Title: gamma-Glu-Thr

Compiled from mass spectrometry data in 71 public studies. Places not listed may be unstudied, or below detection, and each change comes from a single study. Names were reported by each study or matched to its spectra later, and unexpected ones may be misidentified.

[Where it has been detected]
* blood plasma (Homo sapiens): 14 studies
* blood serum (Mus musculus): 7 studies
* blood serum (Homo sapiens): 6 studies
* liver (Mus musculus): 5 studies
* feces (Homo sapiens): 4 studies
* urine (Homo sapiens): 3 studies
* blood plasma (Mus musculus): 3 studies
* breast milk (Homo sapiens): 2 studies
* gastrocnemius muscle (Mus musculus): 2 studies
* feces (Mus musculus): 2 studies
* quadriceps muscle (Mus musculus): 2 studies
* brain (Mus musculus): 2 studies
* taproot (Beta vulgaris): 1 study
* intestinal contents (Cyprinus carpio): 1 study
* head (Drosophila melanogaster): 1 study
* cultured cells (Escherichia coli): 1 study
* cecal contents (Gallus gallus): 1 study
* saliva (Homo sapiens): 1 study
* colostrum (Homo sapiens): 1 study
* nasal lavage fluid (Homo sapiens): 1 study
* sputum (Homo sapiens): 1 study
* B cells (Homo sapiens with Human gammaherpesvirus 4): 1 study
* skin (Homo sapiens): 1 study
* patient-derived xenograft tumor (Homo sapiens with Mus musculus): 1 study
* breast tumor (Homo sapiens): 1 study
* meconium (Homo sapiens): 1 study
* MCF-7 cells (Homo sapiens): 1 study
* glioblastoma xenograft (Homo sapiens with Mus musculus): 1 study
* Panc 10.05 cells (Homo sapiens): 1 study
* ISE6 cells (Ixodes scapularis): 1 study
* ISE6 cells (Ixodes scapularis with Anaplasma phagocytophilum): 1 study
* ISE6 cells (Ixodes scapularis with Borrelia burgdorferi): 1 study
* ISE6 cells (Ixodes scapularis with Rickettsia buchneri): 1 study
* seed (Medicago truncatula): 1 study
* MSIE cells (Mus musculus): 1 study
* cecal contents (Mus musculus): 1 study
* epididymal white adipose tissue (Mus musculus): 1 study
* skeletal muscle (Mus musculus): 1 study
* visceral white adipose tissue (Mus musculus): 1 study
* embryonic stem cells (Mus musculus): 1 study
* prostate (Mus musculus): 1 study
* placenta (Mus musculus): 1 study
* fetal serum (Mus musculus): 1 study
* cerebral cortex (Mus musculus): 1 study
* embryonic fibroblasts (Mus musculus): 1 study
* striatum (Mus musculus): 1 study
* cecal content (Rattus norvegicus): 1 study
* blood serum (Rattus norvegicus): 1 study
* cultured cells (Saccharomyces cerevisiae): 1 study
* blood serum (Sus scrofa): 1 study
* heart (Sus scrofa): 1 study
* leaf (Vitis vinifera): 1 study
* fermented mung bean sour liquid (microbial community with Vigna radiata): 1 study
* supragingival dental plaque (microbial community with Homo sapiens): 1 study

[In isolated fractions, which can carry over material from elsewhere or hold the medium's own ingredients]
* MSIE cells, culture medium (Mus musculus): 1 study

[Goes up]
* postnatal day 56 vs postnatal day 21, vehicle-treated [mid-brain segment including basal ganglia of C57BL/6 mice]: 1.5× (n=6)
* Pkm2 knockout (4-hydroxytamoxifen-induced Cre-ER) vs wild type [immortalized mouse embryonic fibroblasts (Pkm2 floxed, Cre-ER)]: 2.2× (n=4)
* antibiotic treatment vs untreated [feces of female C57BL/6J mice]: 2.5× (n=8)
* 12 h vs 1 h of fermentation [mung bean sour liquid, a traditionally fermented food]: 1.9× (n=6)
* 24 h vs 1 h of fermentation [mung bean sour liquid, a traditionally fermented food]: 3.4× (n=6)
* postnatal day 56 vs postnatal day 21, vehicle-treated [liver of C57BL/6 mice]: 4.6× (n=6)
* 2 mM butyrate (2 days) vs untreated [immortalized mouse small intestinal epithelial (MSIE) cells]: 2× (n=4)
* Hi-MYC vs wild type, both on high-fat diet [dorsolateral prostate lobes of 24-week-old FVB mice]: 1.7× (n=6)
* 120 d storage at 12 °C vs at harvest [taproots of greenhouse-grown sugarbeet (Beta vulgaris) plants]: 3× (n=6)

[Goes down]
* acute wound edge day 1 vs unwounded skin [skin biopsies from the lower leg of older human adults]: 4.4× (n=13)
* acute wound edge day 7 vs unwounded skin [skin biopsies from the lower leg of older human adults]: 5.8× (n=13)
* chronic venous ulcer edge vs unwounded skin [skin biopsies from the lower leg of older human adults]: 5.8× (n=9)